Bile acids in the liver of mice with LPS-induced inflammation compared with untreated controls

Male C57BL/6 mice were given bacterial lipopolysaccharide (LPS) to model the cholestasis that often accompanies systemic inflammation, and bile acids in the liver were quantified by targeted LC-MS/MS against standard curves. LPS suppresses many hepatic bile acid synthesis enzymes, notably CYP7B1, the oxysterol 7α-hydroxylase of the alternative (acidic) synthesis pathway. In mice, the liver also converts chenodeoxycholic acid into muricholic acids and ursodeoxycholic acid (UDCA), while gut bacteria produce secondary bile acids such as deoxycholic and lithocholic acid, which return to the liver through the portal blood.

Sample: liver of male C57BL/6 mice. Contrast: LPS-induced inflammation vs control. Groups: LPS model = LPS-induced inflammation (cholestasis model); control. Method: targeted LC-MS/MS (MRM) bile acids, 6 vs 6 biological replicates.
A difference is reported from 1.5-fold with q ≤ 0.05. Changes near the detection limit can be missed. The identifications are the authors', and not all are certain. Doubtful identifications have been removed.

Of 19 compounds tested, none was higher and 9 lower in “LPS model” than in “control”.

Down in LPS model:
* Lithocholic acid	13×, 6/6 agree, q=2e-05
* Taurolithocholic acid	6.4×, 6/6 agree, q=0.03
* Murideoxycholic acid	6.2×, 6/6 agree, q=0.01
* Tauro-beta-muricholic acid	5.8×, 5/6 agree, q=0.04
* Ursodeoxycholic acid	4.5×, 6/6 agree, q=0.01
* Deoxycholic acid	3.9×, 6/6 agree, q=0.04
* alpha-Muricholic acid	2.9×, 6/6 agree, q=0.03
* beta-Muricholic acid	2.9×, 6/6 agree, q=0.03
* Hyodeoxycholic acid	1.9×, 6/6 agree, q=0.03

Each bile acid listed was lower after LPS. The largest falls were in lithocholic acid and its taurine conjugate, followed by murideoxycholic acid, tauro-beta-muricholic acid and UDCA. Hepatic levels reflect both synthesis and uptake from portal blood, so reduced uptake during inflammation may contribute as well as reduced synthesis.